# DG 33:1

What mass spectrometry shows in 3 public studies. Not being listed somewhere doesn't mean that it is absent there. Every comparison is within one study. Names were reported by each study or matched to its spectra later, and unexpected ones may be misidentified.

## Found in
* cultured cells (Escherichia coli)  1 study
* breast milk (Homo sapiens)  1 study

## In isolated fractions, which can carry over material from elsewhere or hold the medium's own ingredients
* cultured cells, extracellular vesicles (Bacillus cereus)  1 study